Title: HexCer 18:1;O2/20:1

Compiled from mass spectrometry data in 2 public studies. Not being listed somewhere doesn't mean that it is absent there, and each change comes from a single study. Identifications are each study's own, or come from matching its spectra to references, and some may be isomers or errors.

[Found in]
HEK293T cells (Homo sapiens)  1 study
EO771 cells (Mus musculus)  1 study

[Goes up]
mouse EO771 breast cancer cells; palmitoleic acid (5 µM, 2 days) vs DMSO: 5.3x (n=3)